**FA 12:1**

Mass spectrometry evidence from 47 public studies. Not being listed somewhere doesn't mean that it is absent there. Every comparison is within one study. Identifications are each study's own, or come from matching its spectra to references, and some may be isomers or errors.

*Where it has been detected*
- blood plasma (Homo sapiens): 14 studies
- blood serum (Homo sapiens): 5 studies
- feces (Homo sapiens): 4 studies
- blood serum (Mus musculus): 4 studies
- liver (Mus musculus): 3 studies
- head (Drosophila melanogaster): 2 studies
- breast milk (Homo sapiens): 2 studies
- blood plasma (Mus musculus): 2 studies
- quadriceps muscle (Mus musculus): 2 studies
- whole body (Drosophila melanogaster): 1 study
- feces (Felis catus): 1 study
- HEK293 cells (Homo sapiens): 1 study
- saliva (Homo sapiens): 1 study
- colostrum (Homo sapiens): 1 study
- PC-3M cells (Homo sapiens): 1 study
- skin (Homo sapiens): 1 study
- patient-derived xenograft tumor (Homo sapiens with Mus musculus): 1 study
- breast tumor (Homo sapiens): 1 study
- MCF-7 cells (Homo sapiens): 1 study
- MDA-MB-231 cells (Homo sapiens): 1 study
- pancreas (Homo sapiens): 1 study
- hepatocellular carcinoma (Mus musculus): 1 study
- epididymal white adipose tissue (Mus musculus): 1 study
- skeletal muscle (Mus musculus): 1 study
- visceral white adipose tissue (Mus musculus): 1 study
- heart (Mus musculus): 1 study
- blood serum (Rattus norvegicus): 1 study

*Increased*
- high-fat diet vs standard diet, wild type [blood serum of adult male C57BL/6J mice]: 5.9x (n=4)
- high-fat diet vs standard diet, NQO1 transgenic [blood serum of adult male C57BL/6J mice]: 7.7x (n=5)
- high-fat diet vs standard diet, wild type [epididymal white adipose tissue of adult male C57BL/6J mice]: 5.7x (n=5)
- high-fat diet vs standard diet, NQO1 transgenic [epididymal white adipose tissue of adult male C57BL/6J mice]: 8.5x (n=5)
- inflammatory bowel disease vs healthy controls [human feces]: 3.3x (n=43)
- high-fat diet vs standard diet, NQO1 transgenic [liver of adult male C57BL/6J mice]: 2.1x (n=5)
- KMT9α siRNA knockdown vs control siRNA (72 h) [human PC-3M prostate cancer cells]: 2.8x (n=6)
- high-fat diet vs standard diet, wild type [skeletal muscle of adult male C57BL/6J mice]: 6.9x (n=5)
- high-fat diet vs standard diet, NQO1 transgenic [skeletal muscle of adult male C57BL/6J mice]: 9x (n=5)
- acute wound edge day 7 vs unwounded skin [skin biopsies from the lower leg of older human adults]: 13x (n=13)
- acute wound edge day 7 vs day 1 [skin biopsies from the lower leg of older human adults]: 5.9x (n=13)
- high-fat diet vs standard diet, wild type [visceral white adipose tissue of adult male C57BL/6J mice]: 6x (n=5)
- high-fat diet vs standard diet, NQO1 transgenic [visceral white adipose tissue of adult male C57BL/6J mice]: 12x (n=5)
- high sugar diet (7 days) vs control diet, both fasted [bodies (thorax and abdomen) of adult male Drosophila melanogaster (w1118CS)]: 2.4x (n=5)
- high sugar diet (7 days) vs control diet, both refed with glucose [bodies (thorax and abdomen) of adult male Drosophila melanogaster (w1118CS)]: 2.6x (n=5)

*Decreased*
- high-fat diet vs control diet, both wild type [blood serum of 24-week-old FVB mice]: 2.3x (n=6)
- high-fat diet vs control diet, both Hi-MYC [blood serum of 24-week-old FVB mice]: 2.9x (n=6)
- Charles River (hyperparasitemia-susceptible) vs Jackson (resistant) vendor mice [blood serum of 7-week-old female C57BL/6 mice]: 1.8x (n=6)
- PDAC tumor vs non-tumor pancreatic tissue [pancreatic tissue from patients with pancreatic ductal adenocarcinoma]: 2.2x (n=33)